## Metabolites detected in Auxenochlorella pyrenoidosa cells from untreated 60-day algal–bacterial cultures (negative-mode LC-MS)

The green microalga Auxenochlorella pyrenoidosa was grown for 60 days in BG-11 medium with bacteria isolated from lake water, without the antibiotic florfenicol or polylactic acid microplastics. Algal cells were collected on glass-fibre filters, extracted in methanol–water and profiled by untargeted reverse-phase LC-MS in negative ion mode. After 60 days the cultures are in stationary phase.

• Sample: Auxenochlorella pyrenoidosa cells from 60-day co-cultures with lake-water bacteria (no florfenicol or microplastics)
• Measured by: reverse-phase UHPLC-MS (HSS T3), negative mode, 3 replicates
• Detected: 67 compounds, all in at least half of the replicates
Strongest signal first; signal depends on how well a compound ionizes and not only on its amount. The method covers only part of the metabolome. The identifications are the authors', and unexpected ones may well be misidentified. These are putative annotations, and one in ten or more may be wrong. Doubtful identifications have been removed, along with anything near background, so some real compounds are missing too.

| rank | metabolite |
| --- | --- |
| 1 | 13-HOTrE |
| 2 | Sucrose |
| 3 | Glutathione disulfide |
| 4 | Citric acid |
| 5 | Pseudouridine |
| 6 | Malic acid |
| 7 | Glutamic acid |
| 8 | Isocitric acid |
| 9 | Pheophorbide A |
| 10 | Guanosine |
| 11 | FMN |
| 12 | Adenine |
| 13 | Glycerol 1-phosphate |
| 14 | Glyceric acid |
| 15 | UMP |
| 16 | GMP |
| 17 | Ketoleucine |
| 18 | Pantothenic acid |
| 19 | Aspartic acid |
| 20 | 3-Methyl-2-oxovaleric acid |
| 21 | Tyrosine |
| 22 | Sedoheptulose 7-phosphate |
| 23 | Gluconic acid |
| 24 | Inosine |
| 25 | Xanthine |
| 26 | Glycerophosphocholine |
| 27 | Phenylalanine |
| 28 | Hypoxanthine |
| 29 | myo-Inositol |
| 30 | Nicotinic acid |
| 31 | Methionine |
| 32 | 4-Hydroxybenzoic acid |
| 33 | Ascorbic acid |
| 34 | Tryptophan |
| 35 | AMP |
| 36 | 3-Dehydroquinic acid |
| 37 | Pentose |
| 38 | Serine |
| 39 | Glu-Ile |
| 40 | N-Acetylglucosamine 6-phosphate |
| 41 | Gly-Leu |
| 42 | Leu-Pro |
| 43 | Deoxyinosine |
| 44 | 4-Pyridoxic acid |
| 45 | Linoleic acid |
| 46 | Histidine |
| 47 | Phenylpyruvic acid |
| 48 | Phosphoenolpyruvic acid |
| 49 | Ornithine |
| 50 | Xanthosine |
| 51 | Asp-Leu |
| 52 | Asn-Leu |
| 53 | Palmitic acid |
| 54 | Leu-Val |
| 55 | Ala-Leu |
| 56 | Ala-Glu |
| 57 | Glu-Thr |
| 58 | Leu-Thr |
| 59 | CMP |
| 60 | Gln-Leu |
| 61 | Citrulline |
| 62 | Gly-Phe |
| 63 | Ala-Phe |
| 64 | N2-Acetylornithine |
| 65 | Guanine |
| 66 | Gly-Trp |
| 67 | Gly-Tyr |

The strongest signals include sucrose, oxidized glutathione and tricarboxylic acid cycle acids such as citrate, malate and isocitrate, alongside the chlorophyll breakdown product pheophorbide a and the alpha-linolenic acid oxylipin 13-HOTrE. Signal in negative mode depends strongly on how well each compound ionizes, so the ranking reflects detector response more than true amount. Filtered algal cells may carry some attached bacteria.